## TG 22:5_36:1

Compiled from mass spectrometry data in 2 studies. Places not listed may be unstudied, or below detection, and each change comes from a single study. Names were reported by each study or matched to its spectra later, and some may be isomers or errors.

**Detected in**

breast cancer cell lines (Homo sapiens)	1 study
EO771 cells (Mus musculus)	1 study

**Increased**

mouse EO771 breast cancer cells; palmitoleic acid (5 µM, 2 days) vs DMSO: 1.8× (n=3)